## PI 38:2

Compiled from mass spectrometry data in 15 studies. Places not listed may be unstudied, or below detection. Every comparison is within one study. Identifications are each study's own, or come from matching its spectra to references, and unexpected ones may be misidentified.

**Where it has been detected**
  CHO-K1 GS cells (Cricetulus griseus)	1 study
  CHO-K1 cells (Cricetulus griseus)	1 study
  CHO-S cells (Cricetulus griseus)	1 study
  CHO DG44 cells (Cricetulus griseus)	1 study
  CHO-DXB11 cells (Cricetulus griseus)	1 study
  MDA-MB-468 cells (Homo sapiens)	1 study
  iPSC-derived brain organoids (Homo sapiens)	1 study
  heart left ventricle (Homo sapiens)	1 study
  blood plasma (Homo sapiens)	1 study
  THP-1 macrophages (Homo sapiens)	1 study
  esophageal squamous cell carcinoma cells (Homo sapiens)	1 study
  spleen B cells (Mus musculus)	1 study
  hepatocytes (Mus musculus)	1 study
  liver tumor (Mus musculus)	1 study
  liver (Mus musculus)	1 study
  brown adipose tissue (Mus musculus)	1 study
  kidney (Mus musculus)	1 study
  alveolar macrophages (Mus musculus)	1 study

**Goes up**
  FACS sorting vs directly pelleted — thioglycollate-elicited peritoneal macrophages of 12-week-old C57BL/6 mice — 2.1x (n=5)
  antibody staining plus FACS sorting vs directly pelleted — thioglycollate-elicited peritoneal macrophages of 12-week-old C57BL/6 mice — 2.2x (n=5)

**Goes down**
  methionine-choline deficient diet vs control diet — liver of mice — 2.3x (n=6)